## Metabolite changes in Plasmodium falciparum trophozoites after 2.5 h of the spiroindolone NITD246

Purified trophozoite-stage Plasmodium falciparum 3D7 in human red blood cells were treated for 2.5 h with the spiroindolone NITD246 at ten times its 50% inhibitory concentration, or with DMSO vehicle. Spiroindolones kill the parasite quickly and are thought to inhibit PfATP4, a plasma-membrane sodium pump, which upsets the parasite's ion balance. Metabolites were measured by HILIC LC-MS in negative ion mode.

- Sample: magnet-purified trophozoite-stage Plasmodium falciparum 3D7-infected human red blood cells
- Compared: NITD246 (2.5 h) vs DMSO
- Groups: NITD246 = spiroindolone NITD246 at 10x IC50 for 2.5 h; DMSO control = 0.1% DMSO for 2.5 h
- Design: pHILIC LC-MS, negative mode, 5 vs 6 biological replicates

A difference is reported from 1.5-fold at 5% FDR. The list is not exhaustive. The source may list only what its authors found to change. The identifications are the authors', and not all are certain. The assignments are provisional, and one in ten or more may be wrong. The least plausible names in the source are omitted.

Of 9 compounds tested, none was higher and 5 lower in “NITD246” than in “DMSO control”.

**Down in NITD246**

| metabolite | fold change | same direction in | q |
| --- | --- | --- | --- |
| Orotic acid | 6.1x | 5/5 | 6e-06 |
| Dihydroorotic acid | 5.4x | 5/5 | 4e-05 |
| ATP | 2.1x | 5/5 | 0.01 |
| UDP | 2x | 5/5 | 0.003 |
| GDP | 1.7x | 5/5 | 0.002 |

The largest falls are in orotate and dihydroorotate, both of about five- to sixfold, and both are intermediates of de novo pyrimidine synthesis. They lie on either side of dihydroorotate dehydrogenase, and a direct block of that enzyme would instead be expected to raise dihydroorotate. ATP, UDP and GDP drop by roughly half, in keeping with a parasite that is dying. The replicates are triplicate cultures from a small number of independent experiments, not fully independent samples.